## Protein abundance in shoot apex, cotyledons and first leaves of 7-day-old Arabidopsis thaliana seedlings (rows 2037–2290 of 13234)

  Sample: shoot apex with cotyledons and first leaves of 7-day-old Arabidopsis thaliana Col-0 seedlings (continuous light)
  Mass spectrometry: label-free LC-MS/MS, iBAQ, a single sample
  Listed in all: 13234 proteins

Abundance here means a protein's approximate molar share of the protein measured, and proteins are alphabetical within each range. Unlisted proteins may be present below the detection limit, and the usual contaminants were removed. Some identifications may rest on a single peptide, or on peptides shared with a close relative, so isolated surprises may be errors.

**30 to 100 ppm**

| gene name | name |
| --- | --- |
| 4CLL7 | 4-coumarate--CoA ligase-like 7 |
| ABC1K1 | Protein ACTIVITY OF BC1 COMPLEX KINASE 1, chloroplastic |
| ABCF4 | ABC transporter F family member 4 |
| ACA8 | Calcium-transporting ATPase 8, plasma membrane-type |
| ACBP4 | Acyl-CoA-binding domain-containing protein 4 |
| ACC1 | Acetyl-CoA carboxylase 1 |
| ACD32.1 |  |
| AGAL1 | Alpha-galactosidase 1 |
| AGD2 | Probable aldo-keto reductase 2 |
| AHA11 | ATPase 11, plasma membrane-type |
| AK1 | Aspartokinase 1, chloroplastic |
| AKR4C10 | Aldo-keto reductase family 4 member C10 |
| ALB3 | Inner membrane protein ALBINO3, chloroplastic |
| ALDH3I1 | Aldehyde dehydrogenase family 3 member I1, chloroplastic |
| ALDH7B4 | Aldehyde dehydrogenase family 7 member B4 |
| ALPHAC-AD | AP-2 complex subunit alpha-2 |
| ALT3 | Acyl-acyl carrier protein thioesterase ATL3, chloroplastic |
| AOC4 | Allene oxide cyclase 4, chloroplastic |
| At1g06550 | 3-hydroxyisobutyryl-CoA hydrolase-like protein 5 |
| At1g10310 | NADPH-dependent pterin aldehyde reductase |
| At1g11360 | UspA domain-containing protein |
| At1g23130 | At1g23130/T26J12_10 |
| At1g24050 | At1g24050/T23E23_11 |
| At1g29850 | Uncharacterized protein |
| At1g30630 | Coatomer subunit epsilon-1 |
| At1g33600 | Leucine-rich repeat (LRR) family protein |
| At1g35420 | Carboxymethylenebutenolidase homolog |
| At1g41830 | AT1G41830 protein |
| At1g43560 | Thioredoxin Y2, chloroplastic |
| At1g47710 | Serpin-ZX |
| At1g48610 | Putative DNA-binding protein At1g48610 |
| At1g52420 | (thale cress) hypothetical protein |
| At1g60990 | Putative transferase At1g60990, chloroplastic |
| At1g69460 | Transmembrane emp24 domain-containing protein p24delta10 |
| At1g74640 | Alpha/beta-Hydrolases superfamily protein |
| At1g75300 | At1g75300 |
| At1g77670 | At1g77670 |
| At1g78150 | (thale cress) hypothetical protein |
| At2g20760 | Clathrin light chain 1 |
| At2g20920 | (thale cress) hypothetical protein |
| At2g23390 | Uncharacterized protein |
| At2g24580 | Probable sarcosine oxidase |
| At2g27290 | At2g27290 |
| At2g30170 | Probable protein phosphatase 2C 26 |
| At2g31490 | At2g31490 |
| At2g33410 | RRM domain-containing protein |
| At2g33590 | CRL1 |
| At2g47970 | NPL4-like protein 2 |
| At3g01520 | Universal stress protein A-like protein |
| At3g03980 | NADPH-dependent aldehyde reductase-like protein, chloroplastic |
| At3g05600 | soluble epoxide hydrolase |
| At3g05625 | At3g05625 |
| At3g08943 | ARM repeat superfamily protein |
| At3g13560 | Glucan endo-1,3-beta-glucosidase 4 |
| At3g14220 | GDSL esterase/lipase At3g14220 |
| At3g18860 | Transducin family protein / WD-40 repeat family protein |
| At3g20680 | (thale cress) hypothetical protein |
| At3g20890 | RNA-binding (RRM/RBD/RNP motifs) family protein |
| At3g22850 | (thale cress) hypothetical protein |
| At3g27570 | AT3g27570/MMJ24_12 |
| At3g46630 | Uncharacterized protein |
| AT3G52230 |  |
| AT3G56010 |  |
| At3g62110 | AT3g62110 |
| At4g00165 | Putative lipid-binding protein At4g00165 |
| AT4G10060 |  |
| At4g16380 | Heavy metal transport/detoxification superfamily protein |
| At4g18970 | GDSL esterase/lipase At4g18970 |
| At4g21105 | Cytochrome-c oxidase/ electron carrier |
| At4g28780 | GDSL esterase/lipase At4g28780 |
| At4g29590 | S-adenosyl-L-methionine-dependent methyltransferases superfamily protein |
| At4g29680 | Alkaline-phosphatase-like family protein |
| AT4G30720 |  |
| At4g31790 | Probable diphthine methyl ester synthase |
| At4g36195 | Prolyl carboxypeptidase like protein |
| At4g37550 | Acetamidase/Formamidase family protein |
| AT4G38810 |  |
| At5g08100 | Isoaspartyl peptidase/L-asparaginase 1 |
| At5g14120 | (thale cress) hypothetical protein |
| At5g16450 | Putative 4-hydroxy-4-methyl-2-oxoglutarate aldolase 2 |
| At5g20140 | (thale cress) hypothetical protein |
| At5g20160 | H/ACA ribonucleoprotein complex subunit 2 |
| AT5G26260 |  |
| At5g27390 | PsbP C-terminal domain-containing protein |
| At5g27560 | DUF1995 domain protein, putative (DUF1995) |
| At5g38940 | Germin-like protein subfamily 1 member 11 |
| At5g38980 | At5g38980 |
| At5g39410 | Probable mitochondrial saccharopine dehydrogenase-like oxidoreductase At5g39410 |
| At5g47890 | NADH dehydrogenase [ubiquinone] 1 alpha subcomplex subunit 2 |
| At5g53620 | DUF7725 domain-containing protein |
| At5g57330 | glucose-6-phosphate 1-epimerase |
| At5g59870 | Probable histone H2A.7 |
| At5g61510 | Probable quinone oxidoreductase |
| ATAB2 | Protein TAB2 homolog, chloroplastic |
| B'KAPPA | Serine/threonine protein phosphatase 2A 57 kDa regulatory subunit B' kappa isoform |
| BASS2 | Sodium/pyruvate cotransporter BASS2, chloroplastic |
| BCAT5 | Branched-chain-amino-acid aminotransferase 5, chloroplastic |
| BGAL1 | Beta-galactosidase 1 |
| BGAL10 | Beta-galactosidase 10 |
| BHLH80 | Transcription factor bHLH80 |
| BIO2 | Biotin synthase, mitochondrial |
| BIP1 | Heat shock 70 kDa protein BIP1 |
| BRR2A | DExH-box ATP-dependent RNA helicase DExH12 |
| CATHB2 | Cathepsin B-like protease 2 |
| CBSX1 | CBS domain-containing protein CBSX1, chloroplastic |
| CCD4 | Probable carotenoid cleavage dioxygenase 4, chloroplastic |
| CCT6A | T-complex protein 1 subunit zeta 1 |
| CFIS2 | Pre-mRNA cleavage factor Im 25 kDa subunit 2 |
| CHY1 | 3-hydroxyisobutyryl-CoA hydrolase 1 |
| CIP1 | COP1-interactive protein 1 |
| CLPR2 | ATP-dependent Clp protease proteolytic subunit-related protein 2, chloroplastic |
| COX5B-1 | Cytochrome c oxidase subunit 5b-1, mitochondrial |
| CPA | N-carbamoylputrescine amidase |
| CRT3 | Calreticulin-3 |
| CRWN1 | Protein CROWDED NUCLEI 1 |
| CS26 | S-sulfo-L-cysteine synthase (O-acetyl-L-serine-dependent), chloroplastic |
| CSD3 | Superoxide dismutase [Cu-Zn] 3 |
| CSN5A | COP9 signalosome complex subunit 5a |
| CSP4 | Cold shock domain-containing protein 4 |
| CWINV1 | Beta-fructofuranosidase, insoluble isoenzyme CWINV1 |
| CXE4 | Probable carboxylesterase 4, mitochondrial |
| CXE7 | Probable carboxylesterase 7 |
| CYP18-2 | Peptidyl-prolyl cis-trans isomerase CYP18-2 |
| CYP22 | Peptidyl-prolyl cis-trans isomerase CYP22 |
| CYSD2 | Bifunctional L-3-cyanoalanine synthase/cysteine synthase D2 |
| CYTB5-C | Cytochrome B5 isoform C |
| DCP5 | Protein decapping 5 |
| DEGP5 | Protease Do-like 5, chloroplastic |
| DRT100 | DNA damage-repair/toleration protein DRT100 |
| DSK2A | Ubiquitin domain-containing protein DSK2a |
| ECR1 | NEDD8-activating enzyme E1 catalytic subunit |
| EIF(ISO)4G1 | Eukaryotic translation initiation factor isoform 4G-1 |
| EIF4E1 | Eukaryotic translation initiation factor 4E-1 |
| F3H | Naringenin,2-oxoglutarate 3-dioxygenase |
| FKBP16-1 | Peptidyl-prolyl cis-trans isomerase FKBP16-1, chloroplastic |
| FKFBP | 6-phosphofructo-2-kinase/fructose-2,6-bisphosphatase |
| FLK | Flowering locus K homology domain |
| FLR1 | Leucine-rich repeat protein FLOR 1 |
| FLS1 | Flavonol synthase/flavanone 3-hydroxylase |
| FPS1 | Farnesyl pyrophosphate synthase 1, mitochondrial |
| FZL | Probable transmembrane GTPase FZO-like, chloroplastic |
| GAPCP1 | Glyceraldehyde-3-phosphate dehydrogenase GAPCP1, chloroplastic |
| GDH1 | Glutamate dehydrogenase 1 |
| GDPDL4 | Glycerophosphodiester phosphodiesterase GDPDL4 |
| GLY3 | Persulfide dioxygenase ETHE1 homolog, mitochondrial |
| GSTF6 | Glutathione S-transferase F6 |
| HAT | Zinc finger BED domain-containing protein DAYSLEEPER |
| HXK2 | Hexokinase-2 |
| ISCA | Iron-sulfur assembly protein IscA, chloroplastic |
| ISU1 | Iron-sulfur cluster assembly protein 1 |
| KEA2 | K(+) efflux antiporter 2, chloroplastic |
| KIN10 | SNF1-related protein kinase catalytic subunit alpha KIN10 |
| LACS8 | Long chain acyl-CoA synthetase 8 |
| LCY1 | Lycopene beta cyclase, chloroplastic |
| LHCA5 | Photosystem I chlorophyll a/b-binding protein 5, chloroplastic |
| LHCB4.3 | Chlorophyll a-b binding protein CP29.3, chloroplastic |
| LPA2 | Protein LPA2 |
| LSF1 | Phosphoglucan phosphatase LSF1, chloroplastic |
| LTA3 | Dihydrolipoyllysine-residue acetyltransferase component 1 of pyruvate dehydrogenase complex, mitochondrial |
| LUT2 | Lycopene epsilon cyclase, chloroplastic |
| MAGO | Protein mago nashi homolog |
| MAP1A | Methionine aminopeptidase 1A |
| MIC10 | MICOS complex subunit MIC10 |
| MIC60 | MICOS complex subunit MIC60, mitochondrial |
| MORF5 | Multiple organellar RNA editing factor 5, chloroplastic/mitochondrial |
| MPK4 | Mitogen-activated protein kinase 4 |
| MRL1 | Pentatricopeptide repeat-containing protein MRL1, chloroplastic |
| MSI1 | Histone-binding protein MSI1 |
| MTACP2 | Acyl carrier protein 2, mitochondrial |
| NAA10 | N-terminal acetyltransferase A complex catalytic subunit NAA10 |
| NADP-ME1 | NADP-dependent malic enzyme 1 |
| ndhN | NAD(P)H-quinone oxidoreductase subunit N, chloroplastic |
| NFYC1 | Nuclear transcription factor Y subunit C-1 |
| NRPB9B | DNA-directed RNA polymerases II, IV and V subunit 9B |
| NSP2 | Thiohydroximate-O-sulfate sulfur/sulfate-lyase (nitrile-forming) NSP2 |
| NTR1 | Thioredoxin reductase 1, mitochondrial |
| ORP3C | Oxysterol-binding protein-related protein 3C |
| OTU2 | OVARIAN TUMOR DOMAIN-containing deubiquitinating enzyme 2 |
| OVA4 | Tryptophan--tRNA ligase, chloroplastic/mitochondrial |
| PAE11 | Pectin acetylesterase 11 |
| PAL1 | Phenylalanine ammonia-lyase 1 |
| PAP10 | Purple acid phosphatase 10 |
| PAP29 | Probable inactive purple acid phosphatase 29 |
| PAT | Bifunctional aspartate aminotransferase and glutamate/aspartate-prephenate aminotransferase |
| PATL3 | Patellin-3 |
| PDC2 | Pyruvate decarboxylase 2 |
| PDCB3 | PLASMODESMATA CALLOSE-BINDING PROTEIN 3 |
| PEX11E | Peroxisomal membrane protein 11E |
| PFP-BETA2 | Pyrophosphate--fructose 6-phosphate 1-phosphotransferase subunit beta 2 |
| PGD1 | 6-phosphogluconate dehydrogenase, decarboxylating 1, chloroplastic |
| PGDH3 | D-3-phosphoglycerate dehydrogenase 3, chloroplastic |
| PHOS32 | Universal stress protein PHOS32 |
| PHT2-1 | Inorganic phosphate transporter 2-1, chloroplastic |
| PIP | Proline iminopeptidase |
| PKP3 | Plastidial pyruvate kinase 3, chloroplastic |
| PLDDELTA | Phospholipase D delta |
| PNSL2 | Photosynthetic NDH subunit of lumenal location 2, chloroplastic |
| PP2AA1 | Serine/threonine-protein phosphatase 2A 65 kDa regulatory subunit A alpha isoform |
| PP2AA2 | Serine/threonine-protein phosphatase 2A 65 kDa regulatory subunit A beta isoform |
| PRMT11 | Protein arginine N-methyltransferase 1.1 |
| PRP39-1 | Pre-mRNA-processing factor 39-1 |
| PRP8A | Pre-mRNA-processing-splicing factor 8A |
| PSAT2 | Phosphoserine aminotransferase 2, chloroplastic |
| PTAC2 | Pentatricopeptide repeat-containing protein At1g74850, chloroplastic |
| PTC52 | Protochlorophyllide-dependent translocon component 52, chloroplastic |
| PUMPKIN | Uridylate kinase PUMPKIN, chloroplastic |
| PUR2 | Phosphoribosylamine--glycine ligase, chloroplastic |
| PVA11 | Vesicle-associated protein 1-1 |
| RABA1E | Ras-related protein RABA1e |
| RANBP1B | Ran-binding protein 1 homolog b |
| RBP47A | Polyadenylate-binding protein RBP47A |
| RBP47C | Polyadenylate-binding protein RBP47C |
| RCE1 | NEDD8-conjugating enzyme Ubc12 |
| RFS6 | Probable galactinol--sucrose galactosyltransferase 6 |
| RIBA1 | Bifunctional riboflavin biosynthesis protein RIBA 1, chloroplastic |
| RNP1 | Heterogeneous nuclear ribonucleoprotein 1 |
| RPL27AC | Large ribosomal subunit protein uL15x |
| RPP1A | Large ribosomal subunit protein P1w |
| RPP1C | Large ribosomal subunit protein P1y |
| SAP130A |  |
| SCPL26 | Serine carboxypeptidase-like 26 |
| SCPL49 | Serine carboxypeptidase-like 49 |
| SKD1 | Protein SUPPRESSOR OF K(+) TRANSPORT GROWTH DEFECT 1 |
| SMD1A | Small nuclear ribonucleoprotein SmD1a |
| SPPA | Serine protease SPPA, chloroplastic |
| SPS1 | Sucrose-phosphate synthase 1 |
| SR34A | Serine/arginine-rich splicing factor SR34A |
| SRP-54C | Signal recognition particle subunit SRP54 3 |
| SRP19 | Signal recognition particle 19 kDa protein |
| STR10 | Rhodanese-like domain-containing protein 10 |
| STR4A | Rhodanese-like domain-containing protein 4A, chloroplastic |
| SYP22 | Syntaxin-22 |
| TMN7 | Transmembrane 9 superfamily member 7 |
| TOM20-2 | Mitochondrial import receptor subunit TOM20-2 |
| TRN1 | Transportin-1 |
| TUBB1 | Tubulin beta-1 chain |
| U2AF65A | Splicing factor U2af large subunit A |
| UAH | Ureidoglycolate hydrolase |
| UBC13 | Ubiquitin-conjugating enzyme E2 13 |
| UBC30 | Ubiquitin-conjugating enzyme E2 30 |
| UBC4 | Ubiquitin-conjugating enzyme E2 4 |
| UBP12 | Ubiquitin C-terminal hydrolase 12 |
| UBP2 | Ubiquitin carboxyl-terminal hydrolase 2 |
| UGD3 | UDP-glucose 6-dehydrogenase 3 |
| UGT74F2 | UDP-glycosyltransferase 74F2 |
| VAMP713 | Vesicle-associated membrane protein 713 |
| VHA-B2 | V-type proton ATPase subunit B2 |
| VHA-F | V-type proton ATPase subunit F |
| VIK | Serine/threonine-protein kinase VIK |
| VIP3 | WD repeat-containing protein VIP3 |
| XTH24 | Xyloglucan endotransglucosylase/hydrolase protein 24 |
| XTH6 | Probable xyloglucan endotransglucosylase/hydrolase protein 6 |
| YBEY | Endoribonuclease YBEY, chloroplastic |
| Z-ISO | 15-cis-zeta-carotene isomerase, chloroplastic |